Caecal metabolites in female juvenile BALB/c mice with LPS plus ovalbumin airway inflammation versus PBS controls (LC-MS, positive mode)

Juvenile female BALB/c mice were sensitized and challenged with ovalbumin together with bacterial lipopolysaccharide (LPS) to induce airway inflammation, and controls received PBS. Caecal contents were then profiled to examine links between lung inflammation and gut metabolism. Metabolites were measured by untargeted reverse-phase LC-MS in positive ion mode.

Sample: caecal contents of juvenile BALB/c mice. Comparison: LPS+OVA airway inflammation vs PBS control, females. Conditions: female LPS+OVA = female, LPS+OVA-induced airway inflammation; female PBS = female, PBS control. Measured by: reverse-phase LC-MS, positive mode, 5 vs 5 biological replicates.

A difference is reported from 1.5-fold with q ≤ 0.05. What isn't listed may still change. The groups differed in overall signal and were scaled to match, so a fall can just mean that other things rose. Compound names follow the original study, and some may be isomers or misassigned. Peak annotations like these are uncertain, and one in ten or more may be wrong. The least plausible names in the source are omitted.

Of 182 compounds tested, 37 were higher and 11 lower in “female LPS+OVA” than in “female PBS”.

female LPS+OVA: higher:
Val-Met: 4.6×, 5/5 agree; Thr-Trp: 3.7×, 5/5 agree; Ile-Met: 3.6×, 5/5 agree; Leu-Val: 3.4×, 5/5 agree; Ile-Arg: 3.2×, 5/5 agree; Ile-Pro: 3.1×, 5/5 agree; Leu-Glu: 2.9×, 5/5 agree; Val-Val: 2.6×, 5/5 agree; Ile-Thr: 2.6×, 5/5 agree; Ile-Leu: 2.5×, 5/5 agree; Ala-Leu: 2.5×, 5/5 agree; Ala-Trp: 2.4×, 5/5 agree; Gln-Tyr: 2.3×, 5/5 agree; Trp-Ser: 2.3×, 5/5 agree; Phe-Phe: 2.2×, 5/5 agree; Gly-Leu: 2.2×, 5/5 agree; Ser-Phe: 2.1×, 5/5 agree; Asp-Leu: 2.1×, 5/5 agree; Val-Leu: 2×, 5/5 agree; Ala-Phe: 2×, 5/5 agree; Leu-Phe: 2×, 5/5 agree; Gly-Ile: 2×, 5/5 agree; Gly-Val: 2×, 5/5 agree; Gln-Ile: 2×, 5/5 agree; Gly-Phe: 2×, 5/5 agree; Leu-Gln: 2×, 5/5 agree; Phe-Ala: 1.9×, 5/5 agree; Pro-Leu: 1.9×, 5/5 agree.
Gln-Phe: 1.9×, 5/5 agree; Trp-Gly: 1.9×, 5/5 agree; Trp-Val: 1.8×, 5/5 agree; Phe-Leu: 1.7×, 5/5 agree; Leu-Ala: 1.7×, 5/5 agree; Trp-Ile: 1.7×, 5/5 agree; Thr-Leu: 1.7×, 5/5 agree; Leu-Trp: 1.6×, 5/5 agree; Leu-Leu: 1.5×, 5/5 agree.

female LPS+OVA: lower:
CAR 5:0: 4.4×, 5/5 agree; CAR 14:1: 2.3×, 5/5 agree; Cyclo(Gly-Pro): 2.1×, 4/5 agree; CAR 3:0: 2×, 5/5 agree; Pro-Hyp: 2×, 5/5 agree; CAR 6:0: 1.9×, 5/5 agree; CAR 2:0: 1.8×, 5/5 agree; Stearoyl ethanolamide: 1.6×, 5/5 agree; Cer 18:1;O2/16:0: 1.6×, 5/5 agree; Nicotinamide: 1.5×, 5/5 agree; Carnitine: 1.5×, 5/5 agree.

The increases are dominated by small dipeptides, many containing branched-chain or aromatic residues, which suggests greater protein breakdown or altered uptake in the gut. Free carnitine and short-chain acylcarnitines such as CAR 5:0, CAR 3:0 and CAR 2:0 are lower. Dipeptide annotations from untargeted data may not resolve isomers such as leucine and isoleucine, and caecal contents mix host and microbial metabolism.